== Metabolites in intestinal contents of female large yellow croaker (Larimichthys crocea) with low muscle elasticity, HILIC positive mode ==

Large yellow croaker were farmed to seven months of age in one sea area on a shared feed. They were classified by the elasticity of their dorsal muscle, measured with a texture analyser, and sexed with a genetic marker. These are intestinal contents from low-elasticity females, a mixture of digesta, host secretions and gut microbes.

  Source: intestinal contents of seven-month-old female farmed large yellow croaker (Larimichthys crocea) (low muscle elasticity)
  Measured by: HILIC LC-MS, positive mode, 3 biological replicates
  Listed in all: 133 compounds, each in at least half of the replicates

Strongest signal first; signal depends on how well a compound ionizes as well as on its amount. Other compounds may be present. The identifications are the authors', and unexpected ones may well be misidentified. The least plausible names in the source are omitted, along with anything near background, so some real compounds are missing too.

  Glycerophosphocholine
  Hypoxanthine
  LPC 16:0
  Phosphocholine
  Betaine
  Nicotinamide
  Creatine
  LPC 18:0
  Thymine
  PC 16:0_18:2
  Phenylalanine
  Sphingosine
  Threonine
  LPC 18:2
  Lysine
  PC 16:0_22:6
  N6,N6,N6-Trimethyllysine
  Carnitine
  PC 18:1_18:1
  Tyrosine
  Pyroglutamic acid
  Histidine
  Glutamic acid
  Choline
  Methionine
  Riboflavin
  CAR 5:0
  CAR 2:0
  Deoxyinosine
  Pro-Hyp
  Arginine
  Pro-Leu
  Creatinine
  Isobutyrylcarnitine
  SM 34:1;O2
  Glycerophosphoethanolamine
  Deoxyadenosine
  PC 18:0_18:1
  3-Hydroxybutyrylcarnitine
  Gly-Lys
  Lys-Thr
  MG 16:0
  Trimethylamine N-oxide
  dAMP
  Leu-Pro
  Arg-Ala
  Leu-Glu
  Adenosine
  Lys-Gln
  CAR 16:0
  Gly-Arg
  Lys-Leu
  Pro-Ala
  PE 16:0_22:6
  Arg-Pro
  Serine
  1-Methylhistidine
  CAR 18:1
  MG 18:0
  Ala-Lys
  Phe-Ile
  CAR 3:0
  Lys-Asn
  Leu-Leu
  Arg-Glu
  Pro-Phe
  Ile-Arg
  CAR 18:2
  Indole-3-acetic acid
  Gly-Glu
  Arg-Thr
  Guanine
  Ornithine
  Arg-Lys
  Thiamine
  gamma-Glu-Glu
  Ile-Thr
  CAR 6:0
  3-Hydroxyisovalerylcarnitine
  SM 18:1;O2/24:1
  His-Glu
  DG 18:1_18:2
  His-Leu
  Cholesterol
  Glutamine
  Glu-Ser
  Ile-Gln
  Lys-Val
  Arg-Leu
  Trimethylamine
  Glutarylcarnitine
  Phe-Val
  SM 18:1;O2/18:0
  Methionine sulfoxide
  Asparagine
  His-Pro
  CAR 14:0
  Palmitoylethanolamide
  His-Thr
  N-Acetylhistidine
  Pro-Val
  Tyr-Ile
  Gly-Hyp
  CAR 12:0
  His-Trp
  Nicotinic acid
  Gln-Thr
  Val-Tyr
  Urocanic acid
  Tyr-His
  PE 18:0_22:6
  Ile-Ala
  Anserine
  Gly-Thr
  Tyr-Val
  Arg-Val
  Val-Met
  CAR 8:0
  Val-Val
  Phe-Gly
  Phe-Ala
  Tyr-Met
  Lys-Ala
  S-Adenosylmethionine
  Ser-Gln
  Thr-Met
  His-Ala
  Ala-Thr
  N-Acetylalanine
  Glu-Thr
  Gly-Met
  Tyr-Phe
  Met-Gln

Choline-containing compounds dominate: glycerophosphocholine, phosphocholine, lysophosphatidylcholines and phosphatidylcholines, together with betaine, products of phospholipid digestion and common osmolytes in marine animals. Hypoxanthine, nicotinamide and creatine are also among the most intense features. A series of acylcarnitines and many small dipeptides are detected, the latter consistent with ongoing protein digestion.